# Metabolites detected in gut tissue of the earthworm Eisenia fetida by positive-mode LC-MS

Adult Eisenia fetida earthworms were kept for 21 days in soil microcosms, either untreated or mixed with small or large tire wear particles at 5% by weight. Tire wear particles are rubber fragments shed from vehicle tyres that accumulate in soil. After a period of gut clearing and surface sterilisation, the worms' gut tissue was dissected and extracted with methanol and water. The extracts were analysed by reversed-phase liquid chromatography with tandem mass spectrometry in positive ion mode.

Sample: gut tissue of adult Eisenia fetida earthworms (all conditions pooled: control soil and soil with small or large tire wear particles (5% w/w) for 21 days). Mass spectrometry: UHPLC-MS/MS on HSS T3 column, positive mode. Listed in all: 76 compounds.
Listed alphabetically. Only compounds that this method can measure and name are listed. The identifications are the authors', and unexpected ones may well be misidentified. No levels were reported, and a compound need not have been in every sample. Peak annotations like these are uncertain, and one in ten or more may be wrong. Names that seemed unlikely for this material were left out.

  3-Methylhistidine
  5'-Methylthioadenosine
  Adenylosuccinic acid
  Ala-Glu
  Ala-Ile
  Ala-Pro
  Arginine
  Betaine
  CAR 10:0
  CAR 12:0
  CAR 18:1
  CAR 8:0
  Carnitine
  Choline
  FMN
  gamma-Glu-Cys
  gamma-Glu-Glu
  gamma-Glu-Leu
  gamma-Glu-Val
  Gln-Pro
  Glu-Ala
  Glu-Cys
  Glu-Thr
  Glutamine
  Glutathione disulfide
  Gly-Arg
  Gly-Leu
  Gly-Pro
  Glycerophosphocholine
  GMP
  Guanine
  Guanosine
  Histidine
  Ile-Glu
  Ile-Leu
  Ile-Val
  IMP
  Inosine
  Isoleucine
  Leu-Glu
  Leu-Pro
  LPC 18:0
  LPC 18:1
  LPC 18:2
  LPC 20:5
  LPE 18:0
  LPE 18:1
  Lys-Pro
  Lysine
  Methionine
  MG 18:1
  Nicotinamide
  Nicotinic acid
  Pantetheine 4'-phosphate
  Phe-Glu
  Phe-Val
  Pro-Asp
  Pro-Val
  Proline
  Pyroglutamic acid
  S-Adenosylhomocysteine
  S-Adenosylmethionine
  Ser-Leu
  Serine
  Spermine
  Sphinganine
  Succinic acid
  Tryptophan
  Tyr-Glu
  Tyr-Pro
  UDP-N-acetylglucosamine
  Uracil
  Val-Glu
  Val-Ile
  Val-Phe
  Xanthine

The list is rich in short peptides, including several gamma-glutamyl dipeptides alongside glutathione disulfide. It also contains acylcarnitines, lysophosphatidylcholines and lysophosphatidylethanolamines, purine nucleotides and nucleosides, and the methyl-cycle metabolites S-adenosylmethionine, S-adenosylhomocysteine and 5'-methylthioadenosine. Names were assigned by matching mass and fragment spectra against largely human-oriented databases, so the residue order of the dipeptides and the exact isomers are tentative.